Cer 42:2

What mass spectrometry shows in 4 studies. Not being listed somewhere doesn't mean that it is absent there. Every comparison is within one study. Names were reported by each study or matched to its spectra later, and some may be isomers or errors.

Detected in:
* neuroblastoma PDX-derived organoid cells (Homo sapiens); 1 study
* ovary (Mytilus edulis); 1 study
* testis (Mytilus edulis); 1 study
* liver (Rattus norvegicus); 1 study

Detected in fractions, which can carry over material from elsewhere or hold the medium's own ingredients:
* brain, synaptic junctions (Mus musculus); 1 study